## Serum metabolome of 6-month-old wild-type Yucatan minipigs (Sus scrofa) (1 to 235 of 706)

Blood serum was drawn by cardiac puncture from young wild-type Yucatan miniature pigs. These animals are the healthy controls in a study of a pig model of CLN3 Batten disease. The serum was profiled on an untargeted LC-MS/MS platform that combines reverse-phase and HILIC separations to cover polar metabolites and lipids. Compounds were identified against a library of authentic standards.

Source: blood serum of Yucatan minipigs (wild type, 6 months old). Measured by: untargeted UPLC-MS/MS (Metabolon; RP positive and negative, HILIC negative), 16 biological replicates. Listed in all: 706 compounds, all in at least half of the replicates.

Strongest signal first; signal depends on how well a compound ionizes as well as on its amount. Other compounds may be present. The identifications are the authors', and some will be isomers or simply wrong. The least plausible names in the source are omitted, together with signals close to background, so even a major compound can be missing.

Creatine
Proline
Lactic acid
Alanine
Betaine
Leucine
Glutamine
Creatinine
Arginine
Isoleucine
Phenylalanine
Lysine
Glutamic acid
Tryptophan
Ornithine
Choline
Glycine
Glucose
Threonine
Serine
Pipecolic acid
PC 18:0_18:2 (tentative)
Palmitic acid
Urea
Tyrosine
PC 16:0_18:2
PC 18:0_20:4
Carnitine
Asparagine
Citrulline
Sulfate (tentative)
Stearic acid
trans-4-Hydroxyproline
PC 16:0_18:1
2-Aminobutyric acid
2-Oxoglutaric acid
Oleic acid or Vaccenic acid
Stachydrine
LPC 16:0
PC 18:0_18:1
PC 16:0_20:4
SM 34:1;O2
N6-Methyllysine
2-Aminoheptanoic acid
Carnosine
Threonic acid
LPC 18:0
Phosphate
Erythronic acid (tentative)
Linoleic acid
Trigonelline
Taurine
CAR 2:0
ADMA or SDMA
LPC 18:2
2-Hydroxy-4-(methylthio)butanoic acid
Trimethylamine N-oxide
Ketoleucine
Valine
Pro-Hyp
Succinic acid
PC 18:1_18:2 (tentative)
Glycerophosphocholine
SM 18:1;O2/24:1 or SM 18:2;O2/24:0 (tentative)
PC 18:2_18:2
N6,N6,N6-Trimethyllysine
LPC 18:1
Phenylacetylglycine
Hippuric acid
Pyruvic acid
Histamine
2-O-Methylascorbic acid
Fructoselysine
Histidine
Aspartic acid
3-Hydroxy-3-methylglutaric acid
PC 16:0_20:3 (tentative)
3-Methyl-2-oxovaleric acid
Citric acid
2-Aminoadipic acid
beta-Alanine
Glyceric acid
N6,N6-Dimethyllysine
Deoxycarnitine
Methionine sulfoxide
Glycohyodeoxycholic acid
Allantoin
Dimethylglycine
SM 18:1;O2/24:0
Cholesterol
Gulonic acid (tentative)
Hyodeoxycholic acid
N5-Acetylornithine
N,N-Dimethylalanine
SM 38:1;O2 (tentative)
5-Aminopentanoic acid
S-Methylcysteine sulfoxide
Stearidonic acid
SM 18:1;O2/22:0 (tentative)
5-Aminovaleric acid betaine
LPC 20:4 (tentative)
Pyroglutamic acid
SM 18:1;O2/18:0
SM 42:3;O2 (tentative)
p-Cresol glucuronide (tentative)
Hypoxanthine
CAR 3:0
Arachidonic acid
Myristic acid
alpha-Tocopherol
2-Oxoglutaramic acid (tentative)
SM 35:1;O2
PE 18:0_20:4
4-(Methylamino)butanoic acid
SM 18:1;O2/23:0 (tentative)
PC 18:0_22:6
2-Hydroxybutyric acid or 2-Hydroxyisobutyric acid
myo-Inositol
PE 18:0_18:2 (tentative)
PC 16:0_16:0
Malic acid
Arabonic acid or Xylonic acid
Methionine sulfone
Acetylglycine
2-Piperidone
1-Methyl-4-imidazoleacetic acid
Cytidine
Butyric acid or Isobutyric acid
Ethylmalonic acid
Methionine
Serotonin
PC 18:2_20:4 (tentative)
Indoxyl sulfate
PC 16:0_22:6
PE P-18:0/18:2 (tentative)
Kynurenine
3-Hydroxyadipic acid
Glucuronic acid
Homoarginine
p-Cresol sulfate
SM 33:1;O2 (tentative)
SM 18:2;O2/16:0 or SM 18:1;O2/16:1 (tentative)
Pantothenic acid
1,5-Anhydroglucitol
Palmitoleic acid
Methylmalonic acid
Inosine
3-Ureidopropionic acid
N-Methylproline
Lyxonic acid
3-Methyl-2-oxobutanoic acid
gamma-Glu-Gly
Heptadecanoic acid
DG 18:2_18:2 (tentative)
Galactonic acid
N-Acetylserine
FA 18:3
Oxalic acid
Gly-Val
SM 18:0;O2/16:0 (tentative)
N,N,N-Trimethyl-alanylproline betaine
N-Acetylproline
gamma-Glu-Gln
Chenodeoxycholic acid
Imidazoleacetic acid
N-Acetylalanine
Deoxycytidine
Aconitic acid
N-Monomethylarginine [seen in 12 of 16]
Uridine
SM 18:1;O2/22:1 or SM 18:2;O2/22:0 or SM 16:1;O2/24:1 (tentative)
Sarcosine
3-Hydroxyisobutyric acid
Phosphocholine
SM 41:2;O2 (tentative)
Pseudouridine
Cer 18:1;O2/16:0
Pentonic acid (tentative)
SM 18:1;O2/14:0 or SM 16:1;O2/16:0 (tentative)
Retinol
Lauric acid
Chiro-inositol
Formiminoglutamic acid
5-Hydroxylysine
PC P-16:0/18:2 (tentative)
PC 16:0_18:0
Propionylglycine
3-Methylbutanol sulfate [seen in 12 of 16]
Azelaic acid
FA 17:1
Tricarballylic acid
Ergothioneine
Pentadecanoic acid
2,3-Dihydroxybutyric acid
Mannitol or Sorbitol
6-Oxolithocholic acid
Isovalerylglycine
Hyocholic acid
Mannose
LPC 16:0 (tentative)
1-Pyrroline-5-carboxylic acid
Fructose
SM 18:1;O2/18:1 or SM 18:2;O2/18:0
SM 37:1;O2 (tentative)
Ribonic acid
Benzoic acid
Anserine
Xanthine
SM 38:2;O2 (tentative)
Cytosine
Quinic acid
Caproic acid
Malonic acid
PC 16:0_16:1 (tentative)
DG 18:1_18:2
N-Acetylisoputreanine
Nicotinamide
13-HODE or 9-HODE
PI 18:0_18:2
7-Methylguanine
2-Isopropylmalic acid
2'-O-Methylcytidine
LPC 16:1 (tentative)
Quinolinic acid
1-Methylhistamine
gamma-Glu-Lys
MG 18:2
Isovaleric acid
FA 20:3
Guanine
Glycochenodeoxycholic acid
PE P-18:0/18:1
PC 18:2_18:3 (tentative)
4-Ethylphenyl sulfate
Indole-3-propionic acid

Free amino acids dominate the top of the list, together with creatine, lactate, betaine, creatinine and choline. Phosphatidylcholines, lysophosphatidylcholines and sphingomyelins are the main intact lipids near the top. Diet- and microbe-derived compounds such as stachydrine, soy isoflavone conjugates and hippuric acid are also detected, so feed composition shapes part of this profile. The study reports six wild-type animals at this age, so the 16 samples include repeat measurements from the same animals.